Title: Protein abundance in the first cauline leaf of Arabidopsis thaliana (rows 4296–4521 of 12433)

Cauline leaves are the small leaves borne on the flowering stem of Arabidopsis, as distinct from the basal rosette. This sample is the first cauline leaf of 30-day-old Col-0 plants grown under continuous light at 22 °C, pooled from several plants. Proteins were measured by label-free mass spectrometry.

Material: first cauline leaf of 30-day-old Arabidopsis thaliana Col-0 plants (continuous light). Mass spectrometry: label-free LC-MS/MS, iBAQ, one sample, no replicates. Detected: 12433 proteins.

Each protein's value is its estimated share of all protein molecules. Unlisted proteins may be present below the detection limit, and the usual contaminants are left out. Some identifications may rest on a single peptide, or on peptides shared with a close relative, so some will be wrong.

Protein PTST homolog 3, chloroplastic (PTST) [F4KFB3]: 14 ppm; (thale cress) hypothetical protein (At5g62340) [AT5G62340]: 14 ppm; Chaperone protein dnaJ 15 (ATJ15) [Q9ZSY2]: 13 ppm; (thale cress) hypothetical protein (At2g33850) [AT2G33850]: 13 ppm; AT3G11450: 13 ppm; DEK domain-containing chromatin-associated protein 2 (DEK2) [Q84JB7]: 13 ppm; Cysteine proteinase inhibitor 3 (CYS3) [Q41906]: 13 ppm; AT3g24190/MUJ8_17 (At3g24190) [AT3G24190]: 13 ppm.
Dephospho-CoA kinase (COAE) [Q9ZQH0]: 13 ppm; GHS1 [AT3G27160]: 13 ppm; Derlin-2.2 (DER2.2) [Q9ZS88]: 13 ppm; Receptor-like serine/threonine-protein kinase SD1-8 (SD18) [O81905]: 13 ppm; Coatomer subunit beta'-3 (At3g15980) [Q8L828]: 13 ppm; Probable calcium-binding protein CML49 (CML49) [Q8W4L0]: 13 ppm; Glycosylinositol phosphorylceramide mannosyl transferase 1 (GMT1) [Q9LY62]: 13 ppm; Probable phospholipid-transporting ATPase 11 (ALA11) [Q9SAF5]: 13 ppm.
Uncharacterized protein (At3g53560) [AT3G53560]: 13 ppm; SPX domain-containing membrane protein At1g63010 (At1g63010) [Q2V4F9]: 13 ppm; Alcohol dehydrogenase-like 7 (At5g42250) [Q9FH04]: 13 ppm; Trifunctional UDP-glucose 4,6-dehydratase/UDP-4-keto-6-deoxy-D-glucose 3,5-epimerase/UDP-4-keto-L-rhamnose-reductase RHM3 (RHM3) [Q9LH76]: 13 ppm; AT5G56020: 13 ppm; Arogenate dehydratase/prephenate dehydratase 2, chloroplastic (ADT2) [Q9SSE7]: 13 ppm; Large ribosomal subunit protein cL38 (PSRP6) [Q9FKP0]: 13 ppm; Transmembrane protein (At4g13150) [AT4G13150]: 13 ppm.
Peptidyl-prolyl cis-trans isomerase CYP40 (CYP40) [Q9C566]: 13 ppm; Auxin transport protein BIG (BIG) [Q9SRU2]: 13 ppm; Nicotinamide adenine dinucleotide transporter 2, mitochondrial (NDT2) [Q8RWA5]: 13 ppm; AT4G22720: 13 ppm; Protein RESISTANCE TO PHYTOPHTHORA 1, chloroplastic (RPH1) [Q9ZU82]: 13 ppm; Zinc finger CCCH domain-containing protein 21 (At2g20280) [Q9SK74]: 13 ppm; Nucleobase-ascorbate transporter 4 (NAT4) [P93039]: 13 ppm; Probable carboxylesterase 13 (CXE13) [Q9SMM9]: 13 ppm.
3-phosphoinositide-dependent protein kinase 1 (PDPK1) [Q9XF67]: 13 ppm; Cullin-3A (CUL3A) [Q9ZVH4]: 13 ppm; Glutathione S-transferase U7 (GSTU7) [Q9ZW24]: 13 ppm; Probable ribose-5-phosphate isomerase 4, chloroplastic (RPI4) [Q9FI13]: 13 ppm; Protein STABILIZED1 (STA1) [Q9ZT71]: 13 ppm; Histone H1.1 (At1g06760) [P26568]: 13 ppm; Patatin (At1g33270) [AT1G33270]: 13 ppm; Protein DCL homolog, chloroplastic (DCL) [Q9C642]: 13 ppm.
Chromophore lyase CRL, chloroplastic (CRL) [Q9FI46]: 13 ppm; Transcription factor PRE3 (PRE3) [Q9CA64]: 13 ppm; Cryptochrome-2 (CRY2) [Q96524]: 13 ppm; Internal alternative NAD(P)H-ubiquinone oxidoreductase A2, mitochondrial (NDA2) [O80874]: 13 ppm; DnaJ homolog subfamily C GRV2 (GRV2) [F4IVL6]: 13 ppm; UDP-glycosyltransferase 76E11 (UGT76E11) [Q9SNB1]: 13 ppm; Hydroxyproline O-galactosyltransferase GALT6 (GALT6) [Q9LV16]: 13 ppm; Autophagy-related protein 16 (ATG16) [Q6NNP0]: 13 ppm.
Probable L-cysteine desulfhydrase, chloroplastic (CpNIFS3) [Q3E6S9]: 13 ppm; YTH domain-containing protein ECT2 (ECT2) [Q9LJE5]: 13 ppm; F-box protein At3g57580 (At3g57580) [Q6ICX6]: 13 ppm; Outer envelope pore protein 24A, chloroplastic (OEP24A) [Q1H5C9]: 13 ppm; Large ribosomal subunit protein uL13w (RPL13AD) [Q9FKC0]: 13 ppm; OVARIAN TUMOR DOMAIN-containing deubiquitinating enzyme 5 (OTU5) [Q9LYC7]: 13 ppm; emb2742 [AT3G12670]: 13 ppm; Sister chromatid cohesion protein PDS5 homolog C (PDS5C) [Q8GUP3]: 13 ppm.
Uncharacterized protein (At3g20100) [AT3G20100]: 13 ppm; Uncharacterized protein At3g12080 (At3g12080) [AT3G12080]: 13 ppm; Uncharacterized protein At3g49140 (At3g49140) [Q0WMN5]: 13 ppm; Mitochondrial glycoprotein family protein (At2g41600) [AT2G41600]: 13 ppm; Probable disease resistance protein At1g62630 (At1g62630) [Q9SI85]: 13 ppm; NHL domain-containing protein (At2g01410) [AT2G01410]: 13 ppm; (thale cress) hypothetical protein (At3g15900) [AT3G15900]: 13 ppm; DNA photolyase (At4g25290) [AT4G25290]: 13 ppm.
Amino acid transporter AVT6A (AVT6A) [Q9LI61]: 13 ppm; DNA-directed RNA polymerases II and V subunit 8A (NRPB8A) [O81097]: 13 ppm; Probable 3'(2'),5'-bisphosphate nucleotidase 3 (SAL3) [Q8GY63]: 13 ppm; Dirigent protein 5 (DIR5) [Q9SH66]: 13 ppm; Lariat debranching enzyme (DBR1) [Q94K01]: 13 ppm; DUF21 domain-containing protein At4g14230 (CBSDUF2) [Q4V3C7]: 13 ppm; (thale cress) hypothetical protein (At1g18660) [AT1G18660]: 13 ppm; Protein OS-9 homolog (OS9) [Q8GWH3]: 13 ppm.
Uncharacterized protein (At4g32930) [AT4G32930]: 13 ppm; 2-phytyl-1,4-beta-naphthoquinone methyltransferase, chloroplastic (MENG) [Q3ED65]: 13 ppm; LIMR family protein At3g08930 (At3g08930) [Q9SR93]: 13 ppm; Lysine histidine transporter 2 (LHT2) [Q9LRB5]: 13 ppm; Mitogen-activated protein kinase 7 (MPK7) [Q39027]: 13 ppm; NAD(P)H-quinone oxidoreductase chain 4, chloroplastic (ndhD) [P26288]: 13 ppm; Protein YIP4b (YIP4B) [Q93VH1]: 13 ppm; Mitochondrial ATP-independent inner membrane protease subunit 2 (IMP1B) [Q84VZ6]: 13 ppm.
Heavy metal-associated isoprenylated plant protein 26 (HIPP26) [Q9SZN7]: 13 ppm; Malonate--CoA ligase (AAE13) [Q8H151]: 13 ppm; Sm-like protein LSM6A (LSM6A) [Q9M1Z3]: 13 ppm; Cryptochrome-1 (CRY1) [Q43125]: 13 ppm; AT4G27640 protein (At4g27640) [AT4G27640]: 13 ppm; Sucrose transport protein SUC1 (SUC1) [Q39232]: 13 ppm; Transmembrane protein (At1g04555) [AT1G04555]: 13 ppm; AT5G42150: 13 ppm.
Protein ABA DEFICIENT 4, chloroplastic (ABA4) [Q8LFP9]: 13 ppm; GDSL esterase/lipase At1g28580 (At1g28580) [Q9FXJ2]: 13 ppm; Small ribosomal subunit protein uS17y (RPS11B) [O65569]: 13 ppm; Auxin-responsive protein IAA14 (IAA14) [Q38832]: 13 ppm; Vacuolar sorting protein 39 (VPS39) [Q8L5Y0]: 13 ppm; Phosphoesterase (At5g58200) [AT5G58200]: 13 ppm; Trichohyalin-like protein (DUF3444) (At4g27980) [AT4G27980]: 13 ppm; Peptidyl-prolyl cis-trans isomerase PASTICCINO1 (PAS1) [Q7DMA9]: 13 ppm.
AT1G67580: 13 ppm; Protein misato homolog 1 (At4g37190) [AT4G37190]: 13 ppm; Nucleolar histone methyltransferase-related protein (At2g40020) [AT2G40020]: 13 ppm; AT4G30996: 13 ppm; PRA1 family protein A1 (PRA1A1) [Q9LZM7]: 13 ppm; Protein SCO1 homolog 2, mitochondrial (HCC2) [Q8LAL0]: 13 ppm; B3 domain-containing transcription factor NGA1 (NGA1) [O82799]: 13 ppm; Thiohydroximate-O-sulfate sulfur/sulfate-lyase (nitrile-forming) NSP1 (NSP1) [Q9SDM9]: 13 ppm.
Protein NRT1/ PTR FAMILY 6.4 (NPF6.4) [Q9LVE0]: 13 ppm; Vacuolar protein sorting-associated protein 35C (VPS35C) [A8R7K9]: 13 ppm; (thale cress) hypothetical protein (At4g10330) [AT4G10330]: 13 ppm; Vacuolar protein-sorting-associated protein 33 homolog (VPS33) [Q94KJ7]: 13 ppm; Protein ROOT HAIR DEFECTIVE 3 homolog 2 (At5g45160) [Q9FKE9]: 13 ppm; Histone deacetylase 5 (HDA5) [Q8RX28]: 13 ppm; Succinate dehydrogenase subunit 7B, mitochondrial (SDH7B) [Q3E870]: 13 ppm; Cytochrome P450 like protein (At4g37330) [AT4G37330]: 13 ppm.
Uncharacterized protein At5g46420 (At5g46420) [AT5G46420]: 13 ppm; DENN domain and WD repeat-containing protein SCD1 (SCD1) [Q8RXA7]: 13 ppm; Leucine-rich repeat (LRR) family protein (At1g03440) [AT1G03440]: 13 ppm; Allene oxide cyclase 1, chloroplastic (AOC1) [Q9LS03]: 13 ppm; D-xylose-proton symporter-like 2 (At5g17010) [Q6AWX0]: 13 ppm; DnaJ protein P58IPK homolog (P58IPK) [Q9LYW9]: 13 ppm; Nucleotide-diphospho-sugar transferases superfamily protein (At2g39630) [AT2G39630]: 13 ppm; AT4G29520: 13 ppm.
Uncharacterized protein At4g39820 (At4g39820) [AT4G39820]: 13 ppm; Uncharacterized protein At4g02480 (At4g02480) [AT4G02480]: 13 ppm; Probable choline kinase 1 (CK1) [Q9M9H6]: 13 ppm; Target of rapamycin complex subunit LST8-1 (LST8-1) [Q9LV27]: 13 ppm; Nucleoside hydrolase 3 (NSH3) [Q8RY23]: 13 ppm; Probable inositol 3-phosphate synthase isozyme 3 (IPS3) [Q9LX12]: 13 ppm; Copper chaperone for superoxide dismutase, chloroplastic/cytosolic (CCS) [Q9LD47]: 13 ppm; Lipoyl synthase, mitochondrial (LIP1) [Q9ZWT1]: 13 ppm.
Protein COBRA (COB) [Q94KT8]: 13 ppm; PH domain-containing protein (At5g05710) [AT5G05710]: 13 ppm; (thale cress) hypothetical protein (At3g15290) [AT3G15290]: 13 ppm; Transmembrane protein (At2g18690) [AT2G18690]: 13 ppm; Alpha/beta hydrolase family protein (At1g73750) [AT1G73750]: 13 ppm; (thale cress) hypothetical protein (At1g01440) [AT1G01440]: 13 ppm; Monothiol glutaredoxin-S2 (GRXS2) [Q8L8Z8]: 13 ppm; Cold shock domain-containing protein 4 (CSP4) [Q38896]: 13 ppm.
Proteasome subunit beta type-5-B (PBE2) [Q9LIP2]: 13 ppm; ARM repeat superfamily protein (At3g08960) [AT3G08960]: 13 ppm; DUF7755 domain-containing protein (At1g55280) [AT1G55280]: 13 ppm; Nucleusenvelope protein (At2g43630) [AT2G43630]: 13 ppm; 1-aminocyclopropane-1-carboxylate oxidase homolog 2 (At1g06640) [Q9C5K7]: 13 ppm; (thale cress) hypothetical protein (At5g27760) [AT5G27760]: 13 ppm; AT3g25150/MJL12_9 (At3g25150) [AT3G25150]: 13 ppm; Protein YIP (At3g52760) [AT3G52760]: 13 ppm.
Glyoxylate/hydroxypyruvate reductase HPR3 (HPR3) [Q9LE33]: 13 ppm; Pentatricopeptide repeat-containing protein At5g04810, chloroplastic (PPR4) [Q0WMY5]: 13 ppm; Signal peptide peptidase-like 3 (SPPL3) [Q4V3B8]: 13 ppm; Plant UBX domain-containing protein 5 (PUX5) [Q7Y175]: 13 ppm; Protein SMAX1-LIKE 6 (SMXL6) [Q9LML2]: 13 ppm; Probable mitochondrial adenine nucleotide transporter BTL2 (At1g78180) [Q9C9R4]: 13 ppm; Endoplasmic reticulum vesicle transporter protein (At3g22290) [AT3G22290]: 13 ppm; Vesicle transport protein (At4g26550) [AT4G26550]: 13 ppm.
Syntaxin-51 (SYP51) [Q9SA23]: 13 ppm; Sugar transporter ERD6 (ERD6) [O04036]: 13 ppm; PPPDE domain-containing protein (At4g25680) [AT4G25680]: 13 ppm; DnaJ protein ERDJ2B (ERDJ2B) [F4JIN3]: 13 ppm; YCF36, putative (DUF1230) (At5g11840) [AT5G11840]: 13 ppm; Trafficking protein particle complex subunit (At5g02280) [AT5G02280]: 13 ppm; Proteasome activator subunit 4 (PA200) [F4JC97]: 13 ppm; Probable ribose-5-phosphate isomerase 1 (RPI1) [Q9C998]: 13 ppm.
Probable glutathione peroxidase 3, mitochondrial (GPX3) [O22850]: 12 ppm; Nuclear protein-like (At5g64270) [AT5G64270]: 12 ppm; DUF7798 domain-containing protein (At2g15860) [AT2G15860]: 12 ppm; Conserved oligomeric Golgi complex subunit 3 (COG3) [F4HQ84]: 12 ppm; High-affinity nitrate transporter 3.1 (NRT3.1) [Q9FGS5]: 12 ppm; Probable pectinesterase/pectinesterase inhibitor 32 (PME32) [Q9LXK7]: 12 ppm; Peroxidase 25 (PER25) [O80822]: 12 ppm; 60S ribosomal export protein NMD3 (At2g03820) [AT2G03820]: 12 ppm.
CHCH domain-containing protein (At4g23760) [AT4G23760]: 12 ppm; RNA-binding S4 domain-containing protein (At1g53120) [AT1G53120]: 12 ppm; Protein OBERON 4 (OBE4) [Q84TI3]: 12 ppm; Sulfhydryl oxidase 2 (QSOX2) [Q9ZU40]: 12 ppm; Transmembrane protein, putative (DUF1068) (At2g32580) [AT2G32580]: 12 ppm; J domain-containing protein required for chloroplast accumulation response 1 (JAC1) [Q9C9Q4]: 12 ppm; RNA-binding KH domain-containing protein PEPPER (PEP) [Q9SZH4]: 12 ppm; S-sulfo-L-cysteine synthase (O-acetyl-L-serine-dependent), chloroplastic (CS26) [O22682]: 12 ppm.
Large ribosomal subunit protein mL43 (At3g59650) [AT3G59650]: 12 ppm; Vacuolar cation/proton exchanger 1 (CAX1) [Q39253]: 12 ppm; ABC transporter G family member 12 (ABCG12) [Q9C8K2]: 12 ppm; AT5G23200: 12 ppm; SNF1-related protein kinase regulatory subunit beta-2 (KINB2) [Q9SCY5]: 12 ppm; SUN domain-containing protein 2 (SUN2) [Q9SG79]: 12 ppm; Protein transport protein SEC23 A (SEC23A) [Q84WV4]: 12 ppm; AT3G07090 protein (At3g07090) [AT3G07090]: 12 ppm.
NifU-like protein 3, chloroplastic (NIFU3) [Q84RQ7]: 12 ppm; Calmodulin-binding protein 60 B (CBP60B) [Q9FKL6]: 12 ppm; Isopentenyl-diphosphate Delta-isomerase II, chloroplastic (IPP2) [Q42553]: 12 ppm; Ubiquitin-conjugating enzyme E2 1 (UBC1) [P25865]: 12 ppm; Conserved oligomeric Golgi complex subunit 4 (COG4) [Q8L838]: 12 ppm; AT5G54870: 12 ppm; At1g69520/F10D13_17 (At1g69523) [AT1G69523]: 12 ppm; Folylpolyglutamate synthase (FPGS2) [F4J2K2]: 12 ppm.
Fasciclin-like arabinogalactan protein 4 (FLA4) [Q9SNC3]: 12 ppm; COP9 signalosome complex subunit 7 (CSN7) [Q94JU3]: 12 ppm; Nucleoid-associated protein At4g30620, chloroplastic (At4g30620) [Q9M098]: 12 ppm; Plastoglobule-localized metallopeptidase 48, chloroplastic (PGM48) [Q9LSC4]: 12 ppm; Arabinogalactan O-methyltransferase 1 (AGM1) [Q9C7F9]: 12 ppm; Probable calcium-binding protein CML50 (CML50) [Q9FYE4]: 12 ppm; Cytochrome b561 and DOMON domain-containing protein At3g25290 (At3g25290) [Q9LSE7]: 12 ppm; Beta-adaptin-like protein C (BETAC-AD) [O81742]: 12 ppm.
Tetrapyrrole-binding protein, chloroplastic (GUN4) [Q9LX31]: 12 ppm; Probable manganese-transporting ATPase PDR2 (PDR2) [Q9LT02]: 12 ppm; Pentatricopeptide repeat-containing protein At1g80550, mitochondrial (At1g80550) [Q9M8M3]: 12 ppm; Pentatricopeptide repeat-containing protein At5g21222 (ATC401) [Q8S9D1]: 12 ppm; RNA demethylase ALKBH10B (ALKBH10B) [Q9ZT92]: 12 ppm; ATP-dependent 6-phosphofructokinase 2 (PFK2) [Q9FIK0]: 12 ppm; Plasmodesmata-located protein 2 (PDLP2) [Q6NM73]: 12 ppm; Serine carboxypeptidase-like 45 (SCPL45) [Q93Y09]: 12 ppm.
GTP-binding protein BRASSINAZOLE INSENSITIVE PALE GREEN 2, chloroplastic (BPG2) [Q8W4I6]: 12 ppm; Receptor-like protein kinase HERK 1 (HERK1) [Q9LX66]: 12 ppm; Uncharacterized protein At5g15610 (At5g15610) [AT5G15610]: 12 ppm; THUMP domain-containing protein (At5g12410) [AT5G12410]: 12 ppm; Purple acid phosphatase 25 (PAP25) [O23244]: 12 ppm; Tubulin beta-8 chain (TUBB8) [P29516]: 12 ppm; ABC transporter B family member 19 (ABCB19) [Q9LJX0]: 12 ppm; Probable ethanolamine kinase (EMB1187) [O81024]: 12 ppm.
Dem protein (At3g19240) [AT3G19240]: 12 ppm; Serine/threonine-protein kinase 12 (BHP) [Q93Z30]: 12 ppm; Cellulose synthase-like protein B4 (CSLB4) [O80891]: 12 ppm; Exocyst complex component SEC3A (SEC3A) [Q9SX85]: 12 ppm; AT5G16280: 12 ppm; CRL2 (At2g33600) [AT2G33600]: 12 ppm; Glycine-rich RNA-binding protein 3, mitochondrial (RBG3) [Q9FNR1]: 12 ppm; 5'-deoxynucleotidase (At1g26160) [AT1G26160]: 12 ppm.
Beta-galactosidase 4 (BGAL4) [Q9SCV8]: 12 ppm; Peptide-N(4)-(N-acetyl-beta-glucosaminyl)asparagine amidase (PNG1) [Q9FGY9]: 12 ppm.